Polar metabolites in mature milk of Mongolian horses (Equus caballus)

Mongolian mares in Xilingol, Inner Mongolia, were milked at least two weeks after foaling, and the milk was stored frozen. Water-soluble metabolites were recovered by cold solvent precipitation of protein and some of the fat. They were measured by hydrophilic interaction chromatography coupled to positive-ion electrospray mass spectrometry.

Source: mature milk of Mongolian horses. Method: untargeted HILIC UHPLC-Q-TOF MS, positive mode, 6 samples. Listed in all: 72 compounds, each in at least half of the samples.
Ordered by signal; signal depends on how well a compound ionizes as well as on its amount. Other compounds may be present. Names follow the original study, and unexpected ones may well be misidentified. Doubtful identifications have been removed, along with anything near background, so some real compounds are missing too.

Carnitine
Glycerophosphocholine
Betaine
CAR 2:0
Creatine
Creatinine
Isobutyrylcarnitine
CAR 5:0
CAR 3:0
Glutamic acid
Lactose
Pantothenic acid
Glutamine
PC 16:0_18:2
Nicotinamide
GMP
PC 14:0_16:0
CAR 4:0
Hippuric acid
Threonine
3-Hydroxyisovalerylcarnitine
Histidine
LPC 16:0
Citrulline
Adenosine
Arginine
SM 34:1;O2
LPC 14:0
PE 16:0_18:2
CAR 16:0
LNFP III
LacCer 18:1;O2/16:0
NMN
Glycerophosphoethanolamine
DG 18:1_18:2
LPC 18:1
UMP
CAR 6:0
Urocanic acid
LPC 15:0
3-Hydroxybutyrylcarnitine
Asparagine
CAR 8:0
SM 18:1;O2/24:1
N6,N6,N6-Trimethyllysine
Phenylalanine
DG 16:0_18:1
GDP
Nicotinic acid
Cer 18:1;O2/16:0
ADMA
Thiamine monophosphate
Guanine
GDP-mannose
CAR 14:0
Glucose 1-phosphate
DG 18:0_18:2
myo-Inositol
Methionine
LPC 18:0
Pyridoxal
Pro-Hyp
Pro-Pro
Glycerol 3-phosphate
CAR 12:0
Tyrosine
SM 18:1;O2/24:0
SM 18:1;O2/18:0
LPC 17:0
Tryptophan
SM 18:1;O2/22:0
SM 18:1;O2/18:1

Carnitine accounts for the largest share of signal, with glycerophosphocholine and betaine next; these charged compounds ionize very well in positive mode. A five-carbon acylcarnitine (CAR 5:0) also ranks among the top ten. Palmitoylcarnitine (CAR 16:0) was also detected.